# Glucosamine phosphate

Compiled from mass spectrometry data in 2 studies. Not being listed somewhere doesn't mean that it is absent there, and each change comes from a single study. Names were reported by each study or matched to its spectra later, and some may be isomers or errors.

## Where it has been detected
* cultured cells (Escherichia coli); 1 study
* cultured cells (Salmonella enterica); 1 study

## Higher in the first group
* glucosamine vs glucose as carbon source [Escherichia coli K-12 cells grown in shake flasks]: 29-fold (n=3)

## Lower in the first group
* fructose vs glucose as carbon source [Escherichia coli K-12 cells grown in shake flasks]: 2.1-fold (n=3)
* glycerol vs glucose as carbon source [Escherichia coli K-12 cells grown in shake flasks]: 2.5-fold (n=3)
* mannose vs glucose as carbon source [Escherichia coli K-12 cells grown in shake flasks]: 2.3-fold (n=3)
* pyruvate vs glucose as carbon source [Escherichia coli K-12 cells grown in shake flasks]: 1.9-fold (n=3); this study has 4 more such comparisons